**Nicotinic acid adenine dinucleotide**

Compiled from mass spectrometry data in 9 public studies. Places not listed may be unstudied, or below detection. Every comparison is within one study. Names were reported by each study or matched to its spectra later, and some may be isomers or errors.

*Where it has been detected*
  whole body (Drosophila melanogaster); 1 study
  head (Drosophila melanogaster); 1 study
  fibroblasts (Homo sapiens); 1 study
  cultured cells (Klebsiella pneumoniae); 1 study
  embryonic stem cells (Mus musculus); 1 study
  liver (Mus musculus); 1 study
  longissimus dorsi muscle (Oryctolagus cuniculus); 1 study
  cultured cells (Saccharomyces cerevisiae); 1 study
  cultured cells (Streptococcus pneumoniae); 1 study

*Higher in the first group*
  intraperitoneal nicotinamide riboside (500 mg/kg daily, 6 days) vs PBS, in heart of male C57BL/6J mice: 210-fold (n=6)

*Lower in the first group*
  manganese stress vs untreated, in Streptococcus pneumoniae D39 cells grown in chemically defined medium: 1.8-fold (n=6)
  zinc stress vs untreated, in Streptococcus pneumoniae D39 cells grown in chemically defined medium: 1.8-fold (n=6)